Serum metabolites of wild-type and Hi-MYC mice fed control or high-fat diet

Hi-MYC mice carry a human c-MYC transgene driven by the prostate-specific probasin promoter and develop prostate neoplasia that progresses to invasive cancer. Wild-type and Hi-MYC FVB mice were fed either a purified control diet (10% fat) or an obesogenic high-fat diet (60% fat, rich in saturated fat) for 21 weeks. Serum was collected at 24 weeks of age and profiled by untargeted LC-MS/MS.

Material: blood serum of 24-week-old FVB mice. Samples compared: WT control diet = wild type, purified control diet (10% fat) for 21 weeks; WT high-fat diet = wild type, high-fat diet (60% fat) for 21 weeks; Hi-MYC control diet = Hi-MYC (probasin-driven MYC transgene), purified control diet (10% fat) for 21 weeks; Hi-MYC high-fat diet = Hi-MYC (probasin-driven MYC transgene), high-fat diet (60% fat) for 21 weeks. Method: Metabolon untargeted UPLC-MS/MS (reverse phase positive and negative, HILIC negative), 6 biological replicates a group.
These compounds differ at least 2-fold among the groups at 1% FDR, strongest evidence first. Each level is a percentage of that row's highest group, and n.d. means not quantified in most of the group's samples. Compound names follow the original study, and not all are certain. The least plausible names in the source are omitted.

compound	WT control diet	WT high-fat diet	Hi-MYC control diet	Hi-MYC high-fat diet
Gly-Val	12	100	8	47
Cer 18:1;O2/18:0 (tentative)	15	92	16	100
SM 37:1;O2 (tentative)	30	97	23	100
3-Hydroxystearic acid	100	18	76	22
HexCer 18:1;O2/18:0	13	100	32	77
SM 18:2;O2/18:1 (tentative)	31	77	27	100
SM 38:1;O2 (tentative)	32	100	27	96
SM 38:0;O2 (tentative)	18	100	16	98
SM 35:1;O2	33	88	32	100
2-Hydroxydecanedioic acid	61	15	100	28
SM 36:0;O2 (tentative)	22	90	24	100
3-Ureidoisobutyric acid	18	100	16	67
SM 18:0;O2/22:0 (tentative)	26	91	24	100
SM 18:2;O2/24:2 (tentative)	31	86	37	100
SM 18:1;O2/18:0	35	92	40	100
Palmitoleic acid	68	24	100	25
Myristic acid	69	27	100	27
CAR 20:2 (tentative)	37	81	42	100
Tartaric acid	100	28	18	76
SM 18:1;O2/22:0 (tentative)	49	81	37	100
MG 16:1 (tentative)	91	24	100	24
2-Aminooctanoic acid	34	24	100	21
3-Ureidopropionic acid	34	91	37	100
FA 12:1	71	27	100	28
Phosphocholine	31	61	24	100
Glutathione disulfide	35	100	23	67
N-Acetylglutamine	50	78	31	100
SM 18:1;O2/18:1 or SM 18:2;O2/18:0	43	92	49	100
Mannonic acid (tentative)	35	100	34	86
3-Hydroxyhexadecanoic acid	92	36	100	46
PC 16:0_16:1 (tentative)	100	45	92	45
DG 18:1_18:1 (tentative)	100	33	95	25
Gulonic acid (tentative)	49	75	39	100
SM 39:1;O2 (tentative)	55	80	38	100
LPC 16:1 (tentative)	100	47	78	41
FAD	52	100	43	100
1,5-Anhydroglucitol	93	40	100	49
S-Methylglutathione	36	100	33	75
S-Methylcysteine	34	68	57	100
Lauric acid	70	41	100	45
Bilirubin	78	46	100	52
N1-Methyl-2-pyridone-5-carboxamide	34	100	43	95
CAR 18:0	45	78	48	100
Lanthionine	87	100	43	92
Bilirubin (tentative)	78	44	100	55
PI 18:1_20:4 (tentative)	100	50	95	46
CAR 17:0 (tentative)	43	55	43	100
16-Hydroxyhexadecanoic acid	100	49	96	49

Most of the variation follows diet rather than genotype. Many sphingomyelins and saturated ceramides, such as Cer 18:1;O2/18:0 and HexCer 18:1;O2/18:0, are highest in the two high-fat groups. Palmitoleic acid, myristic acid and 1,5-anhydroglucitol are highest in the two control-diet groups.